Title: Metabolites in rumen fluid of long-lived, low-yielding dairy cows (negative-ion LC-MS)

Rumen fluid was taken by oral stomach tube from long-lived dairy cows with persistently low milk yield, with the first portion discarded to limit saliva. After filtering through gauze, it was profiled by untargeted reverse-phase LC-MS in negative ion mode. The rumen is the fermentation chamber where microbes break down plant feed into volatile fatty acids and microbial biomass.

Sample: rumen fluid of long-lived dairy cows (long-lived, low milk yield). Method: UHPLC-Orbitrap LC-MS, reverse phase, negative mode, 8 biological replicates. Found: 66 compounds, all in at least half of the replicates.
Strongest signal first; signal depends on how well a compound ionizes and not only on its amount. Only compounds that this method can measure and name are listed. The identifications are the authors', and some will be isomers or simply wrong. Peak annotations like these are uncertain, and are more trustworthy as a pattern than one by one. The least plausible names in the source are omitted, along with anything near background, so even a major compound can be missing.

Azelaic acid; Xanthine; LPE 16:0; Guanosine; Methylsuccinic acid; Suberic acid; 3-(3-Hydroxyphenyl)propanoic acid; Glutaric acid; LPE 18:1; Deoxyguanosine; GMP; Uridine; LPE 18:2; Thymidine; Pyropheophorbide a; Succinic acid; Phenylalanine; 3-Methyl-2-oxovaleric acid; Ile-Pro; 2-Hydroxy-3-methylbutyric acid.
Gly-Leu; Xanthosine; 3-Hydroxybutyric acid; Deoxyuridine; Pheophorbide A; Hydrocinnamic acid; 2-Hydroxyisocaproic acid; Tryptophan; Glu-Val; Hippuric acid; 3-Hydroxyphenylacetic acid; Hypoxanthine; Phenylpyruvic acid; Phenylacetylglycine; UMP; Glutamic acid; Gly-Phe; Gln-Leu; 4-Hydroxyphenyllactic acid; Adenosine.
Indolelactic acid; Fructose; Glu-Tyr; N-Acetylglutamic acid; Pseudouridine; Malic acid; 4-Hydroxyphenylpyruvic acid; Aspartic acid; Glyceric acid; Tricarballylic acid; Ala-Val; dCMP; Threonine; Valine; Biotin; Ferulic acid; IMP; Catechol; N-Acetylornithine; Sorbitol.
Glutamine; Quinic acid; Phenylacetylglutamine; Glu-Thr; Phenol sulfate; Taurine.

Azelaic acid, a dicarboxylic acid that can arise from oxidation of plant fatty acids, heads the list. Purine and pyrimidine compounds (xanthine, guanosine, deoxyguanosine, uridine, thymidine, GMP) are prominent, consistent with turnover of microbial nucleic acids. Chlorophyll breakdown products reflect the forage diet.